Title: SM 18:1;O2/16:0

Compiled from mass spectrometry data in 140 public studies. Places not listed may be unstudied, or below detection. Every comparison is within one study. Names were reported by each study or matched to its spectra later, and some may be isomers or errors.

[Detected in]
  blood serum (Homo sapiens): 15 studies
  blood serum (Mus musculus): 14 studies
  blood plasma (Homo sapiens): 10 studies
  liver (Mus musculus): 8 studies
  feces (Mus musculus): 6 studies
  blood plasma (Mus musculus): 5 studies
  blood serum (Rattus norvegicus): 4 studies
  colon (Mus musculus): 3 studies
  CHO-S cells (Cricetulus griseus): 2 studies
  HCT116 cells (Homo sapiens): 2 studies
  feces (Homo sapiens): 2 studies
  cecal contents (Mus musculus): 2 studies
  colon contents (Mus musculus): 2 studies
  hippocampus (Mus musculus): 2 studies
  intestinal contents (Mus musculus): 2 studies
  heart (Mus musculus): 2 studies
  bloodstream form (Trypanosoma brucei): 2 studies
  jejunum (Bos grunniens): 1 study
  jejunum (Bos grunniens with Escherichia coli): 1 study
  jejunum (Bos grunniens with Escherichia coli with Pediococcus pentosaceus): 1 study
  blood plasma (Capra hircus): 1 study
  skeletal muscle (Capra hircus): 1 study
  CHO-K1 GS cells (Cricetulus griseus): 1 study
  CHO-K1 cells (Cricetulus griseus): 1 study
  CHO DG44 cells (Cricetulus griseus): 1 study
  CHO-DXB11 cells (Cricetulus griseus): 1 study
  liver (Gallus gallus): 1 study
  blood (Homo sapiens): 1 study
  nasal cavity (Homo sapiens): 1 study
  HONE-1 cells (Homo sapiens): 1 study
  HepG2 cells (Homo sapiens): 1 study
  NCI-H2452 cells (Homo sapiens): 1 study
  bronchoalveolar lavage fluid (Homo sapiens with Mycoplasma pneumoniae): 1 study
  HEK293T cells (Homo sapiens): 1 study
  vagina (Homo sapiens): 1 study
  iPSC-derived brain organoids (Homo sapiens): 1 study
  diabetic foot ulcer (Homo sapiens with Staphylococcus aureus): 1 study
  NCI-H460 cells (Homo sapiens): 1 study
  HEC-1-B cells (Homo sapiens): 1 study
  breast milk (Homo sapiens): 1 study
  adipose tissue (Homo sapiens): 1 study
  skin fibroblasts (Homo sapiens): 1 study
  786-O xenograft tumor (Homo sapiens with Mus musculus): 1 study
  cortical organoids (Homo sapiens): 1 study
  podocytes (Homo sapiens): 1 study
  A2780/DDP cells (Homo sapiens): 1 study
  saliva (Homo sapiens): 1 study
  urine (Homo sapiens): 1 study
  blood plasma (Homo sapiens with Trypanosoma brucei): 1 study
  oropharynx (Homo sapiens): 1 study
  meningioma (Homo sapiens): 1 study
  colorectum (Homo sapiens): 1 study
  OVCAR-8 cells (Homo sapiens): 1 study
  cerebral cortex (Homo sapiens): 1 study
  PANC-1 cells (Homo sapiens): 1 study
  SW1990 cells (Homo sapiens): 1 study
  colon (Macaca fascicularis): 1 study
  blood serum (Moschus berezovskii): 1 study
  lung (Mus musculus): 1 study
  EO771 cells (Mus musculus): 1 study
  RAW264.7 cells (Mus musculus): 1 study
  skin wound (Mus musculus): 1 study
  spleen B cells (Mus musculus): 1 study
  skin (Mus musculus): 1 study
  KPC cells (Mus musculus): 1 study
  MC3T3-E1 cells (Mus musculus): 1 study
  C2C12 cells (Mus musculus): 1 study
  hepatocytes (Mus musculus): 1 study
  milk (Mus musculus): 1 study
  colorectal tumor (Mus musculus): 1 study
  colonic contents (Mus musculus): 1 study
  CD8-positive T cells (Mus musculus): 1 study
  kidney (Mus musculus): 1 study
  testis (Mus musculus): 1 study
  bone marrow-derived megakaryocytes (Mus musculus): 1 study
  cerebral cortex (Mus musculus): 1 study
  retina (Mus musculus): 1 study
  colon contents (Mus musculus with Trichinella spiralis): 1 study
  blood plasma (Ovis aries): 1 study
  rumen contents (Ovis aries): 1 study
  left ventricle (Papio anubis): 1 study
  blood plasma (Rattus norvegicus): 1 study
  left ventricle (Rattus norvegicus): 1 study
  liver (Silurus meridionalis): 1 study
  blood serum (Sus scrofa): 1 study
  backfat (Sus scrofa): 1 study
  bone marrow adipose tissue (Sus scrofa): 1 study
  mesenteric adipose tissue (Sus scrofa): 1 study
  epicardial adipose tissue (Sus scrofa): 1 study
  intermuscular adipose tissue (Sus scrofa): 1 study
  mammary adipose tissue (Sus scrofa): 1 study
  subcutaneous adipose tissue (Sus scrofa): 1 study
  liver (Sus scrofa): 1 study
  ileum (Sus scrofa): 1 study

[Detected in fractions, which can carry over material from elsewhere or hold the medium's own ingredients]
  jejunum, mucus (Camelus bactrianus): 1 study
  ileum, mucus (Camelus bactrianus): 1 study
  Huh7 cells, Golgi apparatus (Homo sapiens): 1 study
  cultured cells, culture medium (Trypanosoma congolense): 1 study
  culture medium (Trypanosoma congolense): 1 study

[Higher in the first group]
  cisplatin (10 µM, 24 h) vs control, in cisplatin-resistant human A2780/DDP ovarian cancer cells: 25x (n=3)
  community-acquired pneumonia vs non-pneumonia controls, in blood plasma of hospitalized adult patients: 1.6x (n=97)
  Trichinella spiralis infection (8 dpi) vs uninfected, in colon contents of male C57BL/6 mice: 7.5x (n=6)
  Acaca deficiency vs control, day 8 after LCMV infection, in donor T follicular helper cells sorted from spleens of mouse recipients 8 days after LCMV infection: 1.6x (n=4)

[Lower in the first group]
  SGMS1 knockout vs wild type, in human Huh7 hepatoma cells: 4.2x (n=6)
  SGMS1 knockout vs wild type, in Golgi fractions isolated from human Huh7 hepatoma cells: 4.5x (n=5)